## Abscisic acid glucose ester

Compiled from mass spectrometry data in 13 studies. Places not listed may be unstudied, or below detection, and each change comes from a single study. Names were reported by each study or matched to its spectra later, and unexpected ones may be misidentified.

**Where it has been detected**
leaf (Camellia sinensis) — 2 studies
inflorescence (Cannabis sativa) — 1 study
pericarp (Capsicum annuum) — 1 study
seed (Capsicum annuum) — 1 study
placenta (Capsicum annuum) — 1 study
calyx (Capsicum annuum) — 1 study
fruit stalk (Capsicum annuum) — 1 study
root (Cucurbita pepo) — 1 study
leaf (Ginkgo biloba) — 1 study
leaf (Lathyrus pratensis) — 1 study
shoot (Lavandula angustifolia) — 1 study
leaf (Medicago x varia) — 1 study
leaf (Nicotiana benthamiana) — 1 study
fine root (Plantago lanceolata) — 1 study
fine root (Plantago media) — 1 study
leaf (Polygonatum kingianum) — 1 study
leaf (Prunella vulgaris) — 1 study
flower (Salix songarica) — 1 study
leaf (Salix songarica) — 1 study
fine root (Taraxacum officinale) — 1 study
leaf (Triticum aestivum) — 1 study
leaf (Triticum aestivum with Zymoseptoria tritici) — 1 study
leaf (Zea mays) — 1 study

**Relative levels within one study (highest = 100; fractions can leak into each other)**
Capsicum annuum: pericarp 100, placenta 42, calyx 10, seed 7, down to fruit stalk 6

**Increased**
200 mM NaCl vs water (1 day), in roots of Cucurbita pepo cv. Xinhu 105 seedlings: 3.3x (n=3)

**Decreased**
Zymoseptoria tritici inoculated vs mock-inoculated, 13 days after inoculation, in third leaves of Triticum aestivum cv. Alixan plants: 2.1x (n=9)
hydrogen-rich water vs water, both with 200 mM NaCl (1 day), in roots of Cucurbita pepo cv. Xinhu 105 seedlings: 2.6x (n=3)

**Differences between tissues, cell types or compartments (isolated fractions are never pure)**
calyx vs pericarp, in Capsicum annuum: 9.9x lower (n=3)
leaf vs fine root, in Prunella vulgaris: 33x higher (n=28)
placenta vs pericarp, in Capsicum annuum: 2.3x lower (n=3)
seed vs pericarp, in Capsicum annuum: 15x lower (n=3)